**Escherichia coli BW25113 metabolites during growth on glycerol compared with glucose**

Escherichia coli K-12 strain BW25113 was grown in M9 minimal medium with glycerol or glucose as the sole carbon source and sampled in exponential phase. Glycerol enters lower glycolysis as dihydroxyacetone phosphate, so hexose and pentose phosphates must be made by gluconeogenesis. Metabolites were measured by targeted LC-MS/MS with a 13C-labelled E. coli extract as internal standard.

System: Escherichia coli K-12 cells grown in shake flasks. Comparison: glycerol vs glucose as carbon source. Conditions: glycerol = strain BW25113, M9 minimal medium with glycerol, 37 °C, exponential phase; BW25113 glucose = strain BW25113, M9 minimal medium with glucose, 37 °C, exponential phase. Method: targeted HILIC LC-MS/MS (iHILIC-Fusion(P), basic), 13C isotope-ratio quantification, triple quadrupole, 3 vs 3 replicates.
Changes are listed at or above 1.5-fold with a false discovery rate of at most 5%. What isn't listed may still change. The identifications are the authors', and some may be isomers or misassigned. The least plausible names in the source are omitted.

Of 74 compounds tested, 6 were higher and 9 lower in “glycerol” than in “BW25113 glucose”.

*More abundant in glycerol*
Ketoleucine: 2.2-fold, 3/3 agree; 2,3-Dihydroxy-3-methylvaleric acid: 1.7-fold, 3/3 agree; Pyridoxamine: 1.7-fold, 3/3 agree; gamma-Glu-Cys: 1.6-fold, 3/3 agree; 2-Oxoglutaric acid: 1.6-fold, 3/3 agree; N-Succinylglutamic acid: 1.5-fold, 3/3 agree.

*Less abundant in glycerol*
Pentose phosphate: 3.4-fold, 3/3 agree; Glucosamine phosphate: 2.5-fold, 3/3 agree; Sedoheptulose 7-phosphate: 2.3-fold, 3/3 agree; 5-Aminoimidazole ribonucleotide: 2.1-fold, 3/3 agree; Dihydroorotic acid: 1.8-fold, 3/3 agree; Glycine: 1.8-fold, 3/3 agree; N-Acetylglucosamine phosphate: 1.8-fold, 3/3 agree; N-Acetylglutamic acid: 1.8-fold, 3/3 agree; Carbamoylaspartic acid: 1.6-fold, 3/3 agree.

Pentose phosphate and sedoheptulose 7-phosphate of the pentose phosphate pathway are lower on glycerol. So are the amino-sugar phosphates glucosamine phosphate and N-acetylglucosamine phosphate, which fits less flux through hexose phosphates. 4-Methyl-2-oxopentanoate (ketoleucine), the leucine precursor, is the largest rise.